# PI 38:6

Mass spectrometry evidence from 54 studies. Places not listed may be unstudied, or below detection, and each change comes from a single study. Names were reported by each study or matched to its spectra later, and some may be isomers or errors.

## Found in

blood plasma (Homo sapiens): 4 studies
blood serum (Homo sapiens): 4 studies
heart (Mus musculus): 4 studies
intestinal contents (Larimichthys crocea): 2 studies
blood serum (Mus musculus): 2 studies
liver (Mus musculus): 2 studies
blood serum (Rattus norvegicus): 2 studies
blood serum (Bos taurus): 1 study
young adult (Caenorhabditis elegans): 1 study
intestine (Eleutheronema tetradactylum): 1 study
liver (Eleutheronema tetradactylum): 1 study
blood plasma (Gadus morhua): 1 study
HL-60 cells (Homo sapiens): 1 study
Huh7 cells (Homo sapiens): 1 study
skeletal muscle (Homo sapiens): 1 study
iPSC-derived brain organoids (Homo sapiens): 1 study
heart left ventricle (Homo sapiens): 1 study
colorectal tumor (Homo sapiens): 1 study
neuroblastoma PDX-derived organoid cells (Homo sapiens): 1 study
seminal plasma (Homo sapiens): 1 study
A549 cells (Homo sapiens): 1 study
A549 cells (Homo sapiens with Alphainfluenzavirus influenzae): 1 study
H1975 cells (Homo sapiens): 1 study
meningioma (Homo sapiens): 1 study
brain organoids (Homo sapiens): 1 study
regulatory T cells (Homo sapiens): 1 study
striatum (Mus musculus): 1 study
sperm (Mus musculus): 1 study
gastrocnemius muscle (Mus musculus): 1 study
spleen B cells (Mus musculus): 1 study
4T1 tumor (Mus musculus): 1 study
blood plasma (Mus musculus): 1 study
C2C12 cells (Mus musculus): 1 study
hepatocytes (Mus musculus): 1 study
intestinal contents (Mus musculus): 1 study
intestinal contents (Mus musculus with Escherichia coli): 1 study
inner ear (Mus musculus): 1 study
brown adipose tissue (Mus musculus): 1 study
cerebral cortex (Mus musculus): 1 study
alveolar macrophages (Mus musculus): 1 study
ovary (Mytilus edulis): 1 study
testis (Mytilus edulis): 1 study
longissimus dorsi muscle (Ovis aries): 1 study
intestine (Seriola dumerili): 1 study

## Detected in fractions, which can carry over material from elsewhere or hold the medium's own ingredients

liver, microsomes (Gadus morhua): 1 study
hepatocytes, lipid droplets (Mus musculus): 1 study

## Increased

ApcMin/+ vs wild type, both on a high-fat diet — blood serum of male mice on a 60% high-fat diet — 2.1-fold (n=6)
brown adipocyte-like differentiation (96 h) vs undifferentiated, wild type — mouse C2C12 cells — 1.9-fold (n=3)

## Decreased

Scd1 knockout vs wild type, both differentiated for 96 h — mouse C2C12 cells — 1.7-fold (n=3)
female vs male, both XY sex chromosomes — liver of mice — 1.5-fold (n=11)
gonadotropin-treated idiopathic hypogonadotropic hypogonadism vs healthy — seminal plasma of men — 2.2-fold (n=13)

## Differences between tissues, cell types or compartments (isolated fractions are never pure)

ovary vs testis — Mytilus edulis — 1.8-fold higher (n=43)